Heart lipids (positive-mode reversed-phase LC-MS) in Taz knockout versus wild-type mice

Tafazzin (Taz) is a mitochondrial acyltransferase that remodels cardiolipin into its mature, mostly linoleate-rich form. When it is lost, as in Barth syndrome, monolysocardiolipin accumulates and the heart muscle weakens. Hearts were compared between Taz knockout and wild-type mice, both fed control chow for eight weeks.

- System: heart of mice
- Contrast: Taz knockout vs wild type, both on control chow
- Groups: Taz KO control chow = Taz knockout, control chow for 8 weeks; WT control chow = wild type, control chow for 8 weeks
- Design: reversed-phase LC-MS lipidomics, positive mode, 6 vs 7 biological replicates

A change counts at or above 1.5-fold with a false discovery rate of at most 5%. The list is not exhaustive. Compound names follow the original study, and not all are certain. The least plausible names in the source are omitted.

Of 186 compounds compared, 38 were higher and 38 lower in “Taz KO control chow” than in “WT control chow”.

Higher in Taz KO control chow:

| metabolite | fold change |
| --- | --- |
| MLCL 54:2 | 250× |
| MLCL 54:3 | 77× |
| DLCL 36:2 | 71× |
| MLCL 56:4 | 33× |
| MLCL 56:7 | 15× |
| MLCL 58:7 | 13× |
| TG 52:8 | 12× |
| TG 62:7 | 11× |
| TG 62:6 | 9.6× |
| MLCL 54:4 | 7.8× |
| TG 50:6 | 7.5× |
| MLCL 56:6 | 7.2× |
| TG 62:8 | 6.3× |
| TG 54:9 | 5.9× |
| CL 68:4 | 5.7× |
| TG 52:7 | 5.2× |
| TG 58:10 | 4.9× |
| TG 62:9 | 4.6× |
| TG 56:10 | 4.3× |
| TG 54:8 | 4.3× |
| MLCL 58:8 | 3.9× |
| DG 40:6 | 3.6× |
| TG 56:2 | 3.4× |
| TG 54:7 | 3.3× |
| TG 56:9 | 3.1× |
| TG 52:5 | 2.7× |
| TG 54:6 | 2.4× |
| HexCer 34:1;O2 | 2.4× |
| PC P-34:4 | 2.4× |
| MLCL 56:5 | 2.4× |
| CL 70:4 | 2.3× |
| TG 56:3 | 2.3× |
| TG 56:4 | 2.1× |
| PC O-34:4 | 1.9× |
| TG 54:5 | 1.9× |
| PC P-32:0 | 1.7× |
| PC O-36:6 | 1.6× |
| CL 68:5 | 1.5× |

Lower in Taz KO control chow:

| molecule | fold change |
| --- | --- |
| CL 76:11 | 84× |
| LPC 22:5 | 35× |
| CL 76:10 | 31× |
| LPC 22:6 | 25× |
| CL 72:8 | 21× |
| LPC 22:4 | 18× |
| MLCL 58:10 | 16× |
| CL 72:10 | 14× |
| CL 70:7 | 10× |
| CL 74:10 | 9× |
| LPC P-18:1 | 8.3× |
| DLCL 36:4 | 6.1× |
| LPC P-16:0 | 5.9× |
| CL 74:7 | 5.7× |
| CL 72:6 | 4.7× |
| CL 76:9 | 4.7× |
| LPC 16:3 | 4.3× |
| LPC P-18:0 | 4.2× |
| Cer 34:1;O2 | 4.1× |
| CL 68:6 | 3.7× |
| LPC 20:5 | 3.4× |
| LPC 20:4 | 3.3× |
| Cer 36:1;O2 | 3.1× |
| DG 38:4 | 3.1× |
| LPC 16:1 | 3× |
| Cer 34:0;O2 | 2.9× |
| CL 72:7 | 2.8× |
| MLCL 58:9 | 2.6× |
| CL 74:8 | 2.6× |
| LPC 18:1 | 2.5× |
| DG 38:6 | 2.4× |
| CL 72:5 | 2.2× |
| LPC 20:3 | 2.1× |
| Cer 38:1;O2 | 2× |
| DG 38:1 | 1.9× |
| CL 70:6 | 1.8× |
| DG 36:4 | 1.5× |
| PC P-40:6 | 1.5× |

Monolysocardiolipins such as MLCL 54:2 and 54:3 are far higher in the knockout. Highly unsaturated mature cardiolipins such as CL 76:11, 76:10 and 72:8 are much lower, while more saturated cardiolipins such as CL 68:4 rise. This is the defect in cardiolipin remodelling that defines the disease. Polyunsaturated triglycerides are also higher, and many lysophosphatidylcholines carrying 22-carbon chains are lower.